== Metabolites of young wild-type Verticillium dahliae mycelium (positive-mode LC-MS) ==

Verticillium dahliae is a soil-borne fungus that causes Verticillium wilt in cotton and many other crops. Conidia of the wild-type strain Vd991 were grown for 20 hours in shaken potato dextrose broth at 25 °C in the dark. The young mycelia were then harvested, extracted in cold 50% methanol and analysed by reverse-phase LC-MS in positive ion mode. This profile is the wild-type reference for a knockout of VdGGCT, a gamma-glutamylcyclotransferase gene thought to act in glutathione turnover.

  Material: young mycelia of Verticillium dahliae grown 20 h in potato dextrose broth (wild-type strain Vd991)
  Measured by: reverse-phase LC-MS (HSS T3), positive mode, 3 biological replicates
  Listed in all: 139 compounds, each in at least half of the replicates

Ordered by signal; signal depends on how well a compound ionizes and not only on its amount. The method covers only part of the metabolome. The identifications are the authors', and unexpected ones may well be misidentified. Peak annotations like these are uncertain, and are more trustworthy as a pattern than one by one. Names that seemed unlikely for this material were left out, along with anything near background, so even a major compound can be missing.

Choline; Proline; Arginine; Betaine; Valine; Saccharopine; CAR 2:0; Glutamine; Adenylosuccinic acid; 5'-Methylthioadenosine; Thiamine; Ser-Leu; Gly-Pro; Ornithine; Thr-Val.
Spermidine; Lysine; Cystathionine; Methionine; 5-Aminolevulinic acid; Pyroglutamic acid; Leu-Pro; N6,N6,N6-Trimethyllysine; Adenosine; Ile-Thr; UDP; Glycerophosphocholine; NAD+; Guanine; Uracil.
Ile-Val; 2-Aminoadipic acid; Hypotaurine; N6-Acetyllysine; Pro-Ile; Ergothioneine; Nicotinic acid; GMP; Ile-Glu; Carnitine; GDP-mannose; Gly-Glu; Riboflavin; N-Acetylornithine; NMN.
N-Acetylglutamic acid; 4'-Phosphopantothenic acid; Pro-Phe; Thr-Leu; Ile-Asp; Inosine; Deoxyadenosine; Asp-Ile; S-Adenosylmethionine; Glu-Phe; Leu-Leu; Anthranilic acid; Cyclo(Leu-Pro); Kynurenine; Pipecolic acid.
Ala-Phe; LPC 16:0; gamma-Glu-Glu; Val-Glu; Cyclo(Phe-Pro); Ala-Val; Ferrichrome-type siderophore; Ile-Ala; Gly-Leu; Asp-Val; Dephospho-CoA; Histidinol; N6-Methyllysine; Phe-Ser; Tyr-Val.
LPE 18:1; Phe-Thr; Glu-Val; FAD; 2-Methylguanosine; Met-Val; Val-Val; Glu-Tyr; Ile-Gln; Met-Thr; Asp-Met; LPC 18:2; Gln-Glu; Gly-Phe; gamma-Glu-Leu.
LPE 16:0; NADP+; Leu-Ala; Arg-Ile; Lys-Ser; Phe-Gln; Ile-Phe; Tyr-Ile; Tyr-Phe; Aspartic acid; Tyr-Glu; N2,N2-Dimethylguanosine; Val-Met; Asn-Ile; Phytosphingosine.
Val-Ala; Gln-Leu; Gly-Tyr; Ile-His; Met-Ala; Asp-Tyr; Ile-Ile; Met-Glu; Val-Leu; Glu-Leu; Met-Ile; Tyr-Thr; Ile-Lys; Phe-Met; Phe-Glu.
Cyclo(Pro-Tyr); Asn-Phe; Gln-Phe; Val-Phe; Ser-Tyr; Ser-Phe; Phe-Tyr; Pro-Leu; Tryptophol; Ile-Met; Pro-Met; Ala-Trp; Gly-Trp; Asp-Trp; Phe-Asp.
Phe-Leu; Pro-Thr; Ile-Tyr; Pro-Tyr.

Choline, proline, arginine and betaine give the strongest signals. Saccharopine and 2-aminoadipic acid sit on the alpha-aminoadipate route that fungi use to make lysine, and ergothioneine and a ferrichrome-type siderophore are typical fungal products. The mycelia were grown in potato broth, so some small compounds and the many dipeptides may partly come from the medium.